# BMP 38:6

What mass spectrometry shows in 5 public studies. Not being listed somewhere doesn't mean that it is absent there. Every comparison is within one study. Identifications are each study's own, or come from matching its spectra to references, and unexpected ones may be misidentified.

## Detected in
* CHO-K1 cells (Cricetulus griseus): 1 study
* skeletal muscle (Homo sapiens): 1 study
* heart left ventricle (Homo sapiens): 1 study
* heart (Mus musculus): 1 study
* brown adipose tissue (Mus musculus): 1 study